## Metabolites of human HCCLM3 hepatocellular carcinoma cells (targeted LC-MS/MS, negative mode)

HCCLM3 is a highly metastatic human hepatocellular carcinoma cell line. Cells were extracted with cold 80% methanol, and the extracts were measured by targeted reverse-phase LC-MS/MS in negative ion mode, with each compound matched to an authentic standard. These are control cells from a study of the atypical kinase RIOK1, which the study reports is recruited into stress granules.

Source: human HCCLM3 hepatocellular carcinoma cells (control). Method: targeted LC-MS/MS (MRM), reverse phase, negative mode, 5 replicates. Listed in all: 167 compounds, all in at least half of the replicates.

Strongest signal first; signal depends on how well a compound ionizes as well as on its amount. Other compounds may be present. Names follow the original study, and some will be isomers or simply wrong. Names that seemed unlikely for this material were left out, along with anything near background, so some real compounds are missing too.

Malic acid; UDP-glucose; UDP-N-acetylglucosamine; LPE 18:1; ADP; UDP-glucuronic acid; PG 16:0_18:1; UTP; Succinic acid; Taurine; LPE 16:1; Threonine.
LPE 18:2; 2-Oxoglutaric acid; PE 16:1_18:1; LPE 18:0; LPE 20:4; UMP; Erythrose 4-phosphate; PG 16:1_18:1; CTP; N-Acetylalanine; FA 16:1; PE 18:1_18:1.
Palmitic acid; Citric acid; GTP; Methylsuccinic acid; PE 18:0_18:1; Glucosamine 6-phosphate; Adenosine 5'-phosphosulfate; Ketoleucine; PG 18:0_18:1; Gluconic acid; PG 18:0_18:2; PI 18:1_18:1.
CDP; Glycerol 3-phosphate; 2-Methylcitric acid; PE 18:1_18:2; FA 20:4; LPE 20:3; Kynurenic acid; Suberic acid; 4-Hydroxyphenyllactic acid; PE P-18:0/18:1; Phosphoenolpyruvic acid; PG 18:1_20:0.
N-Acetylneuraminic acid; FA 18:2; Threonic acid; Isocitric acid; Hexose phosphate; LPG 18:0; PE P-18:0/18:2; N-Formylmethionine; LPE 22:5; PI 16:0_18:1; NADP+; PA 16:1_18:0.
PS 18:0_18:2; PG 16:1_18:2; PE O-18:0/18:1; PG 18:1_18:2; Myristic acid; Dihydroxyacetone phosphate; Carbamoylaspartic acid; LPE 22:6; Azelaic acid; dCDP; FA 18:3; PE 16:0_16:0.
2-Hydroxy-3-methylbutyric acid; Octulose monophosphate; PE P-18:0/16:0; PS 18:0_18:1; Sedoheptulose phosphate; PI 18:0_20:4; LPE 18:3; Hydroxyisocaproic acid; cis-Aconitic acid; Xanthine; LPE 20:1; 2-Oxobutanoic acid.
Pyroglutamic acid; GDP-fucose; LPE 20:2; PI 16:0_16:1; PE 16:1_18:2; Glucaric acid; Fumaric acid; Ribose 5-phosphate; Benzoic acid; LPE 22:4; Deoxyribose phosphate; PI 18:0_18:1.
Stearic acid; FA 20:3; Pyridoxal 5'-phosphate; Caproic acid; FA 16:2; 2-Hydroxyglutaric acid; Uridine; Phenyllactic acid; Citramalic acid; Indolelactic acid; Lauric acid; Glucuronic acid.
Quinolinic acid; dUMP; 2,3-Bisphosphoglyceric acid; 3-Methyl-2-oxobutanoic acid; Thiamine pyrophosphate; PE O-18:0/20:4; Valeric acid; Adipic acid; PE 18:0_22:5; 2'-Deoxyinosine 5'-monophosphate; Glycolic acid; S1P.
PG 18:2_18:2; CDP-ethanolamine; Mevalonic acid; Sebacic acid; dTTP; PI 16:0_16:0; Allantoin; dTMP; Pentadecanoic acid; Nicotinic acid; 4-Hydroxyphenylpyruvic acid; FA 22:3.
3-Hydroxymyristic acid; 5-Hydroxytryptophan; FA 13:0; PG 18:0_20:2; EPA; Isovalerylglycine; LPA 18:1; PI 18:0_18:0; PI 16:1_18:2; Cortisone; Hexose; CL 18:2_18:2_18:2_18:2.
PS 18:1_20:4; Ile-Ile; Pseudouridine; gamma-Glu-Ala; Orotic acid; Glyoxylic acid; Glucose; PE O-18:0/22:5; PE P-18:1/22:5; Uric acid; PA 16:0_16:0; N-Acetylglutamic acid.
PE 18:2_20:1; 4-Hydroxynonenal; PE P-18:1/18:3; PE 18:1_22:6; 3-Methylthiopropionic acid; 13-HODE; 8-Hydroxyguanosine; PE P-18:2/18:2; 20-HETE; PE P-18:0/18:3; 5-HEPE.

Organic acids from the TCA cycle, such as malic and succinic acid, rank near the top along with the nucleotide sugars UDP-glucose, UDP-N-acetylglucosamine and UDP-glucuronic acid. Lysophosphatidylethanolamines are also prominent. Because only negative-mode ions were measured, anions and acidic lipids are favoured and many amino acids and cationic metabolites are poorly represented.